Oxylipins in human platelet pellets after collagen-related peptide stimulation versus resting platelets

Washed platelets from healthy human donors were stimulated for 5 minutes with 5 µg/ml collagen-related peptide (CRP), or were left unstimulated. CRP is a synthetic triple-helical peptide that activates platelets through the collagen receptor glycoprotein VI. The cell pellets were analysed with a targeted LC-MRM assay for free fatty acids and oxylipins.

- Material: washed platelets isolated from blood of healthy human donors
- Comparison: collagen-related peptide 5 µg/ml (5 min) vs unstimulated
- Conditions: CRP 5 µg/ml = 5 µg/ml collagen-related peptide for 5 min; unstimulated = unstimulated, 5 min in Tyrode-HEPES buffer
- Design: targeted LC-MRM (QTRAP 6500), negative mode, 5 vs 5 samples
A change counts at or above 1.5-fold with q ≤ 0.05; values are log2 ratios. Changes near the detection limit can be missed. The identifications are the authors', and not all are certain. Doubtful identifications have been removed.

Of 8 compounds tested, 6 were higher and none lower in “CRP 5 µg/ml” than in “unstimulated”.

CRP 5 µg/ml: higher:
12-HETE: +5.3, 5/5 agree; 12-HHTrE: +5.1, 5/5 agree; TXB2: +3.8, 5/5 agree; 12-HEPE: +3.0, 5/5 agree; 9-HODE: +1.9, 5/5 agree; 13-HODE: +1.1, 5/5 agree.

The largest rises are in 12-HETE, a 12-lipoxygenase product, and in 12-HHTrE and TXB2, which come from the cyclooxygenase-1–thromboxane synthase route. TXB2 is the stable breakdown product of thromboxane A2. The EPA-derived 12-HEPE also rises clearly, whereas the linoleic acid products 9-HODE and 13-HODE change less.